== 2-Heptanone ==

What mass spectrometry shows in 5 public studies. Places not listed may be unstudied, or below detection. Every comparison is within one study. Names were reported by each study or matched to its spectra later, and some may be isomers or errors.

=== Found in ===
* feces (Homo sapiens)	1 study
* cheese (Ovis aries with Penicillium roqueforti)	1 study
* salt marsh sediment (microbial community)	1 study
* cheese (microbial community with Bos taurus)	1 study

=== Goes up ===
* model smear-ripened cheese made from pasteurized cow's milk with a defined yeast and bacterial community; ripening day 31 vs day 7, complete community: 3x (n=3, technical repeats)

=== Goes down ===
* headspace volatiles of Francisella tularensis subsp. novicida U112 liquid cultures; 48 h vs 24 h after inoculation: 2.3x (n=3)